== Small molecules in developing grain of two Sorghum bicolor cultivars, GJH1 versus BTx623, positive ion mode ==

Developing grains of two sorghum cultivars were sampled 32 days after flowering. GJH1 is red-grained and glutinous, with mainly amylopectin starch, and is used for Baijiu brewing. BTx623 is a white-grained, non-glutinous reference line. Extracts were profiled by reversed-phase liquid chromatography and high-resolution mass spectrometry in positive ion mode.

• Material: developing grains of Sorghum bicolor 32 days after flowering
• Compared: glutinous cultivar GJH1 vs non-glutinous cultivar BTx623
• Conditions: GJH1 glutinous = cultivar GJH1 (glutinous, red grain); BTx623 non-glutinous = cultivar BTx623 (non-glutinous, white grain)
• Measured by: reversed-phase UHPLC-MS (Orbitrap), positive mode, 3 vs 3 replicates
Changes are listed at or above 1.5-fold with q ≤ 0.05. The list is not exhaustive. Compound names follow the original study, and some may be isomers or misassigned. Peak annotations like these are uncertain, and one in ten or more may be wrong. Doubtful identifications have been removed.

Of 41 compounds tested, 10 were higher and 16 lower in “GJH1 glutinous” than in “BTx623 non-glutinous”.

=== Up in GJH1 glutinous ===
Procyanidin B1: 420×, q=0.0004; Epicatechin: 380×, q=0.0006; Phytosphingosine: 6.3×, q=0.0004; 1-Methyladenosine: 5.8×, q=0.0004; Naringenin: 4.3×, q=0.003; Betaine: 2.9×, q=0.002; Asp-Leu: 2.7×, q=0.0008; Luteolin: 2×, q=0.03; Pyridoxine: 1.8×, q=0.01.

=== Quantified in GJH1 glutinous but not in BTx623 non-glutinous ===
Proanthocyanidin: 3/3 replicates.

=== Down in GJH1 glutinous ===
LPC 14:0: 8.7×, q=0.0004; gamma-Glu-Cys: 6.7×, q=0.0006; Citrulline: 5.1×, q=0.007; Glutathione disulfide: 5×, q=0.0007; LPC 18:2: 4.7×, q=0.0004; Glutamic acid: 4.2×, q=0.0006; Histidine: 4.1×, q=0.0004; LPC 18:1: 3.6×, q=0.0009.
LPC 16:0: 3.5×, q=0.002; Adenine: 3.1×, q=0.0005; UMP: 2.9×, q=0.03; Trigonelline: 2.6×, q=0.0007; Nicotinamide: 2.4×, q=0.0006; MG 18:1: 2.1×, q=0.03; LPC 18:0: 2×, q=0.05; Cytidine: 2×, q=0.05.

Epicatechin and procyanidin B1 rise by several hundredfold in GJH1, and a proanthocyanidin signal was detected only in GJH1. Together these point to active condensed-tannin synthesis in the red pericarp. Lower levels of several lysophosphatidylcholines, glutathione disulfide, gamma-glutamylcysteine and glutamic acid in GJH1 are also notable. Because the two cultivars differ in many traits besides starch type, these differences cannot be credited to the glutinous trait alone.